== N-Lactoylhistidine ==

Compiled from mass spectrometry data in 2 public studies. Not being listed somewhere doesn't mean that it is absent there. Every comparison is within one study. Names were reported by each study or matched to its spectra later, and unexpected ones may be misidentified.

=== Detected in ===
- colostrum (Homo sapiens); 1 study

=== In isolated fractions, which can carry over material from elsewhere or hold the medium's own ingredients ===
- Ect1/E6E7 cells, culture medium (Homo sapiens with Lactobacillus crispatus); 1 study
- End1/E6E7 cells, culture medium (Homo sapiens with Lactobacillus crispatus); 1 study
- VK2/E6E7 cells, culture medium (Homo sapiens with Lactobacillus crispatus); 1 study
- cultured cells, culture medium (Lactobacillus crispatus); 1 study